Metabolites in urine from healthy adults (negative-ion LC-MS)

Urine from healthy adult volunteers, collected as controls in a chronic kidney disease study, was profiled by untargeted reversed-phase LC-MS in negative ion mode. Urine carries many water-soluble conjugates formed by the liver and gut microbes. It also carries breakdown products of diet.

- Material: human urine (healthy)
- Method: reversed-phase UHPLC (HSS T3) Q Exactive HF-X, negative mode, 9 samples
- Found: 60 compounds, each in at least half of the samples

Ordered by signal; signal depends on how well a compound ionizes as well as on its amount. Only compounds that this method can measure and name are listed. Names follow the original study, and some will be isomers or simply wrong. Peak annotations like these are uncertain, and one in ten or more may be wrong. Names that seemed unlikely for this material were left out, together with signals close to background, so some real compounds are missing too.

Rank	Metabolite
1	Indoxyl sulfate
2	p-Cresol sulfate
3	Aconitic acid
4	Uric acid
5	Catechol sulfate
6	5-(3',4'-Dihydroxyphenyl)-gamma-valerolactone sulfate
7	Uridine
8	4-Hydroxyphenylacetic acid sulfate
9	Ferulic acid 4-sulfate
10	11-Oxo-androsterone glucuronide
11	Galactose
12	Enterolactone glucuronide
13	Hydroxyphenyllactic acid
14	Salicyluric acid
15	1,7-Dimethyluric acid
16	p-Cresol glucuronide
17	N-Acetylaspartic acid
18	Kynurenic acid
19	Adipic acid
20	3-Methoxy-4-hydroxyphenylglycol sulfate
21	Xanthine
22	Xanthosine
23	Phenyllactic acid
24	N-Acetylleucine
25	Taurine
26	Pregnanediol 3-O-glucuronide
27	5-(3',4'-Dihydroxyphenyl)-gamma-valerolactone 4'-sulfate
28	Mannitol
29	Dopamine 4-sulfate
30	Indoxyl glucuronide
31	Glycocholic acid
32	Indolelactic acid
33	Xanthurenic acid
34	3-Methylhistidine
35	Vanillic acid glucuronide
36	Acesulfame
37	Androstanediol glucuronide
38	Daidzein 7-O-glucuronide
39	N-Acetylglutamine
40	Protocatechuic acid
41	11-Dehydro-TXB2
42	6'-Sialyllactose
43	Aspartic acid
44	Pro-Hyp
45	Enterolactone sulfate
46	gamma-Glu-Phe
47	Malic acid
48	1,3,7-Trimethyluric acid
49	Ascorbic acid
50	11-Dehydro-2,3-dinor-TXB2
51	Glyceric acid
52	Cholic acid
53	Carnosine
54	N-Acetylarginine
55	Serine
56	gamma-Glu-Gly
57	Glucaric acid
58	Guanidinosuccinic acid
59	Indican
60	Citrulline

Indoxyl sulfate and p-cresol sulfate are the dominant signals, followed by aconitic acid, uric acid and catechol sulfate. Many diet-derived polyphenol conjugates appear, including flavonoid-derived valerolactone sulfates, enterolactone conjugates, ferulic acid sulfate and daidzein glucuronide. Caffeine metabolites and the sweetener acesulfame show that dietary exposure contributes to the profile.